**Metabolites in cecal contents of control Sprague-Dawley rats (positive-ion LC-MS)**

These are the cecal contents of untreated male Sprague-Dawley rats used as controls in an experiment on lipopolysaccharide-induced acute lung injury and the traditional Chinese formula Dayuan Yin. The rats received saline by gavage daily for one week before sampling. Cecal contents reflect diet, host secretions and the metabolism of the resident bacterial community.

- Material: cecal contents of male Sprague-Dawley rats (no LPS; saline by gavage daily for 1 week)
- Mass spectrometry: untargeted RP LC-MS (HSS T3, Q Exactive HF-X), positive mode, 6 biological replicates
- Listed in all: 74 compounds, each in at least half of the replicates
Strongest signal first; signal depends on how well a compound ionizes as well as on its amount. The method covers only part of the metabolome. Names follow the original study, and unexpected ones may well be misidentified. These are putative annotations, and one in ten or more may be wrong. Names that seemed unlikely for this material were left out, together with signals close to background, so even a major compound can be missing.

- Nicotinic acid
- Urobilinogen
- Adenosine
- 9-OxoODE
- Daidzein
- Phe-Ile
- Soyasaponin I
- Glycitein
- Genistein
- Ala-Leu
- Ile-Tyr
- Imidazolepropionic acid
- N-Acetyllysine
- Gly-Leu
- 12,13-DiHOME
- gamma-Glu-Leu
- Indole-3-propionic acid
- 5'-Methylthioadenosine
- Thr-Phe
- Trigonelline
- N-Acetylcadaverine
- Creatinine
- Ala-Val
- Cytidine
- NAD+
- LPC 16:0
- Spermidine
- Pyridoxal
- Gly-Pro
- Kynurenic acid
- Sphinganine
- LPE 16:0
- MG 18:2
- Glu-Leu
- Thr-Tyr
- Gly-Tyr
- Asp-Leu
- His-Phe
- Glu-Phe
- Asn-Tyr
- Kynurenine
- LPE 18:2
- Stercobilin
- Histamine
- LPC 18:1
- Gln-Phe
- Asp-Ile
- Thymine
- Trp-Leu
- LPC 22:6
- Nicotinamide
- Tyr-Arg
- 9,10-DiHOME
- Guanosine
- LPC 18:2
- Thr-Trp
- Ser-Trp
- Biotin
- Trp-Ala
- Oleoyl ethanolamide
- Asp-Phe
- Palmitoylethanolamide
- PC 18:0_18:3
- LPC 14:0
- LPC 16:1
- Ornithine
- Tyr-Lys
- Leu-Pro
- N-Acetylphenylalanine
- LPC 15:0
- LPC 20:4
- Indoleacrylic acid
- Taurochenodeoxycholic acid
- PC 18:0_20:4

Soy constituents stand out near the top: the isoflavones daidzein, glycitein and genistein, and soyasaponin I. These point to soy in the chow. Numerous dipeptides reflect protein digestion, and urobilinogen and stercobilin are bacterial breakdown products of bilirubin excreted in bile.